== Metabolites in conditioned MRS medium of Limosilactobacillus fermentum M5e (positive-ion LC-MS) ==

Limosilactobacillus fermentum M5e, a lactic acid bacterium isolated from human faeces, was grown anaerobically in MRS broth for 48 hours. The cell-free spent medium was profiled by untargeted liquid chromatography–mass spectrometry in positive-ion mode. MRS contains peptone, meat and yeast extracts, so the medium holds many amino acids and peptides alongside bacterial products.

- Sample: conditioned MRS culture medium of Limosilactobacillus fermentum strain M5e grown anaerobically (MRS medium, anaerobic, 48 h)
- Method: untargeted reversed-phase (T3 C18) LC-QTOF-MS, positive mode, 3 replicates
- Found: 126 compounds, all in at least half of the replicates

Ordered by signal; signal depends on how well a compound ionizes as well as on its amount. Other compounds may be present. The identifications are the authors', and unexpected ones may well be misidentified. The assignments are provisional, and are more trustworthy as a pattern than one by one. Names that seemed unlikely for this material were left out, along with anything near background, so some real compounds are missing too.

Lysine; Valine; Leucine; Glutamine; Phenylalanine; Tyrosine; Pyroglutamic acid; Cyclo(Gly-Pro); Ornithine; Histidine; Pro-Ile; Choline; Fructose; Cyclo(Phe-Pro); Proline: found in 2 of 3; Asp-Ile; Ala-His; Glutamic acid; Phe-Asp; Cyclo(Leu-Pro); Asp-Lys; Creatinine; Pro-Gln; Tyr-Pro; Phe-Pro; Cyclo(Pro-Val); Nicotinamide; Asp-Phe; 2-Aminobutyric acid; Arginine.
Phe-Leu; Asp-Tyr; GMP; Pro-Leu; Phe-Gly; Thymine; Val-Pro; Pro-Glu; GABA; Betaine; Pro-Phe; CMP; Adenosine; Guanine; Phe-Glu; Pro-Ala; Ser-Leu; Ser-Ile; Ala-Pro; Trp-Pro; Arg-Ile; Pro-Ser; Thr-Phe or Phe-Thr; Deoxyadenosine; Methionine sulfoxide; Aspartic acid; Pro-Tyr; Pyridoxine; Cytosine; Tyr-Gly.
Tyr-Phe; Arg-Glu; Ser-Trp; Ser-Pro; Arg-Leu; Arg-Asp; Phe-Ala; Pro-Met; Phenyllactic acid; Val-Tyr; Asp-Arg; Arg-Met; Arg-Gly; Val-Leu or Val-Ile; Tyr-His; Tyr-Leu; Ala-Phe; Ser-Phe; Phe-Ile; Pro-Lys; Phe-Val; 5'-Methylthioadenosine; Uric acid; Tyr-Asn; Val-Arg; Arg-Thr; Trp-Glu; Arg-Ala; Tyr-Tyr; Cystine.
Phe-Met; Asn-Leu; Cysteine; Uracil; Tyr-Thr; Val-Glu; Tyr-Ala; Arg-Lys; Thr-His; Mannitol; Trp-Ser; Thr-Glu; Xanthosine; Pro-Arg; Trp-Ile; Val-Trp; Phe-His; Orotic acid; Phe-Ser; Ser-Glu; 2'-Deoxyinosine; Thr-Thr; Dihydrouracil; Ala-Val; Phe-Phe; Ser-Gln; Thr-Arg; Trp-Met; Gluconic acid; N-(1-Deoxy-1-fructosyl)phenylalanine.
Thr-Ser; Pyridoxamine; Trp-Val; Desaminotyrosine; Ser-Ser; FA 18:1.

Free amino acids lead the list, together with many dipeptides and proline-containing cyclic dipeptides such as cyclo(Gly-Pro) and cyclo(Phe-Pro). This reflects the protein hydrolysates in the broth and peptidase activity of the bacteria. Ornithine is also prominent; it is typically formed by lactobacilli from arginine.